== 13-HOTrE ==

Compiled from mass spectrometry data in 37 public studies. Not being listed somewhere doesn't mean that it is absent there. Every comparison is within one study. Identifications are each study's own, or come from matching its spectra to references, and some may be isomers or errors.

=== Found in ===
- blood serum (Mus musculus) [2 studies]
- colon contents (Mus musculus) [2 studies]
- leaf (Arabidopsis thaliana) [1 study]
- leaf (Arabidopsis thaliana with Botrytis cinerea) [1 study]
- leaf (Arrhenatherum elatius) [1 study]
- fine root (Arrhenatherum elatius) [1 study]
- cultured cells (Auxenochlorella pyrenoidosa) [1 study]
- leaf (Avena sativa) [1 study]
- feces (Bos taurus) [1 study]
- leaf (Bromus erectus) [1 study]
- leaf (Camellia sinensis) [1 study]
- feces (Cervus elaphus) [1 study]
- leaf (Chimonobambusa quadrangularis) [1 study]
- fruit pith (Citrus reticulata) [1 study]
- pistil (Clematis) [1 study]
- root (Cucurbita pepo) [1 study]
- leaf (Epimedium brevicornu) [1 study]
- leaf (Epimedium brevicornu with Aspergillus cristatus) [1 study]
- leaf (Festuca rubra) [1 study]
- leaf (Galium mollugo) [1 study]
- fine root (Galium mollugo) [1 study]
- leaf (Geranium pratense) [1 study]
- fine root (Geranium pratense) [1 study]
- leaf (Ginkgo biloba) [1 study]
- root (Glycine max) [1 study]
- nasal mucus (Homo sapiens) [1 study]
- leaf (Knautia arvensis) [1 study]
- fine root (Knautia arvensis) [1 study]
- leaf (Lathyrus pratensis) [1 study]
- fine root (Lathyrus pratensis) [1 study]
- shoot (Lavandula angustifolia) [1 study]
- leaf (Lotus corniculatus) [1 study]
- fine root (Lotus corniculatus) [1 study]
- root (Medicago sativa) [1 study]
- leaf (Medicago sativa) [1 study]
- seed (Medicago truncatula) [1 study]
- leaf (Medicago x varia) [1 study]
- fine root (Medicago x varia) [1 study]
- feces (Mus musculus) [1 study]
- cecal contents (Mus musculus) [1 study]
- blood plasma (Mus musculus) [1 study]
- bronchoalveolar lavage fluid (Mus musculus) [1 study]
- bronchoalveolar lavage fluid (Mus musculus with Influenza A virus) [1 study]
- leaf (Nicotiana benthamiana) [1 study]
- leaf (Nicotiana tabacum with Bacillus velezensis) [1 study]
- developing grain (Oryza sativa) [1 study]
- leaf (Oryza sativa) [1 study]
- leaf (Osmanthus fragrans) [1 study]
- leaf (Plantago lanceolata) [1 study]
- fine root (Plantago lanceolata) [1 study]
- leaf (Plantago media) [1 study]
- fine root (Plantago media) [1 study]
- leaf (Populus deltoides) [1 study]
- phloem (Populus deltoides) [1 study]
- leaf (Prunella vulgaris) [1 study]
- fine root (Prunella vulgaris) [1 study]
- leaf (Ranunculus acris) [1 study]
- fine root (Ranunculus acris) [1 study]
- bark (Salix integra) [1 study]
- bark (Salix miyabeana) [1 study]
- flower (Salix songarica) [1 study]
- leaf (Salix songarica) [1 study]
- bark (Salix × jiangsuensis) [1 study]
- shoot (Secale cereale) [1 study]
- leaf (Taraxacum officinale) [1 study]
- fine root (Taraxacum officinale) [1 study]
- leaf (Trisetum flavescens) [1 study]
- fine root (Trisetum flavescens) [1 study]
- leaf (Vicia cracca) [1 study]
- fine root (Vicia cracca) [1 study]

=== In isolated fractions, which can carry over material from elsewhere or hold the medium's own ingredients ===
- leaf, nanovesicles (Eruca vesicaria subsp. sativa) [1 study]
- fruit, extracellular vesicles (Hippophae rhamnoides) [1 study]

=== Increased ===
- bronchoalveolar lavage fluid of C57BL/6 mice; influenza X31 infection (day 7) vs mock: 5.4× (n=10)
- bronchoalveolar lavage fluid of C57BL/6 mice; influenza PR8 infection, 200 PFU (day 7) vs mock: 3.7× (n=10)
- bronchoalveolar lavage fluid of C57BL/6 mice; influenza PR8 infection, 200 PFU (day 11) vs mock: 6.3× (n=10)
- bronchoalveolar lavage fluid of C57BL/6 mice; influenza PR8 infection (19 days) vs mock (PBS, 19 days): 3.6× (n=4)
- bronchoalveolar lavage fluid of C57BL/6 mice; influenza PR8 infection (6 days) vs mock (PBS, 19 days): 7× (n=4)
- bronchoalveolar lavage fluid of C57BL/6 mice; influenza PR8 infection (9 days) vs mock (PBS, 19 days): 10× (n=4)
- bronchoalveolar lavage fluid of C57BL/6 mice; influenza PR8 infection (11 days) vs mock (PBS, 19 days): 3.1× (n=4)
- bronchoalveolar lavage fluid of C57BL/6 mice; influenza PR8 infection (13 days) vs mock (PBS, 19 days): 4.5× (n=3)
- bronchoalveolar lavage fluid of C57BL/6 mice; influenza PR8 infection (day 6) vs PBS mock: 3.4× (n=5)
- bronchoalveolar lavage fluid of C57BL/6 mice; influenza PR8 infection (day 9) vs PBS mock: 3.8× (n=5)
- bronchoalveolar lavage fluid of C57BL/6 mice; influenza PR8 infection (day 11) vs PBS mock (day 11): 1.7× (n=5)
- bronchoalveolar lavage fluid of C57BL/6 mice; influenza X31 day 7 vs mock (PBS, day 13): 4.3× (n=4)
- bronchoalveolar lavage fluid of C57BL/6 mice; influenza X31 day 13 vs mock (PBS), both at day 13: 7× (n=4)
- bronchoalveolar lavage fluid of C57BL/6 mice; influenza PR8 day 9 vs mock (PBS, day 13): 6× (n=4)
- feces of Gansu red deer (Cervus elaphus kansuensis); wild vs captive red deer: 8× (n=6)
- leaves of 5-6-week-old Arabidopsis thaliana plants; ino80 mutant vs wild type, 0 h after inoculation: 2× (n=6)
- leaves of 5-6-week-old Arabidopsis thaliana plants; ino80 mutant vs wild type, 6 h after Botrytis cinerea inoculation: 1.8× (n=6)
- leaves of 5-6-week-old Arabidopsis thaliana plants; ino80 mutant vs wild type, 12 h after Botrytis cinerea inoculation: 2.5× (n=6)
- roots of field-grown Medicago sativa (alfalfa) on saline-alkali soil; cv. Zhaodong vs cv. Blue Moon, October (5 °C soil): 2.6× (n=4)
- roots of Cucurbita pepo cv. Xinhu 105 seedlings; hydrogen-rich water vs water, both with 200 mM NaCl (1 day): 1.5× (n=3)

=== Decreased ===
- leaves of field-grown rice during grain filling; elevated temperature vs ambient, 15 days after flowering: 1.6× (n=6)
- leaves of field-grown rice during grain filling; 30 vs 15 days after flowering, ambient temperature: 1.9× (n=6)
- Epimedium brevicornu leaf material for solid-state fermentation; after vs before solid-state fermentation with Aspergillus cristatus: 21× (n=3)
- roots of field-grown Medicago sativa (alfalfa) on saline-alkali soil; October (5 °C soil, cold acclimation) vs September (20 °C soil), cv. Blue Moon: 4.4× (n=4)
- roots of field-grown Medicago sativa (alfalfa) on saline-alkali soil; October (5 °C soil, cold acclimation) vs September (20 °C soil), cv. Zhaodong: 2.3× (n=4)
- roots of Cucurbita pepo cv. Xinhu 105 seedlings; 200 mM NaCl vs water (1 day): 4.6× (n=3)

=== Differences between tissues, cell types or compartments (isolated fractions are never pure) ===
- Bromus erectus; leaf vs fine root: 1.8× higher (n=21)
- Festuca rubra; leaf vs fine root: 3.3× higher (n=21)
- Geranium pratense; leaf vs fine root: 2.5× lower (n=19)
- Knautia arvensis; leaf vs fine root: 1.8× higher (n=24); this study has 2 more such comparisons